## Targeted metabolites in dissolved organic matter of ambient seawater next to Agelas sponges, Florida Keys

Sponges pump large volumes of seawater through their bodies and can add or remove dissolved organic compounds. In this study, water entering Agelas sponges on Florida Keys reefs was sampled in situ with slow, pre-evacuated bottle sampling from just beside each sponge's inhalant surface. The water was filtered at 0.2 µm and its dissolved organic matter concentrated by PPL solid-phase extraction. Compounds were quantified against standards by targeted positive-mode LC-MS/MS.

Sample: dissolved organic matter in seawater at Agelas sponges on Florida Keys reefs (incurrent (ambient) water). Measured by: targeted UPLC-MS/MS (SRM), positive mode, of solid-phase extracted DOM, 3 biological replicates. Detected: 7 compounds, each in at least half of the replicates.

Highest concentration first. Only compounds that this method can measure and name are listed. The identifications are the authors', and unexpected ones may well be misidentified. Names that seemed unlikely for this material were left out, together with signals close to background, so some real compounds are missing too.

  Choline
  GABA
  Phenylalanine
  Adenosine
  4-Aminobenzoic acid
  Guanine
  Glutathione disulfide

Choline and GABA lead this panel, followed by phenylalanine and adenosine. Several of these are small, nitrogen-containing molecules that microbes readily take up. Because only a targeted panel was measured, and polar compounds are extracted unevenly, the ranking applies among these compounds only.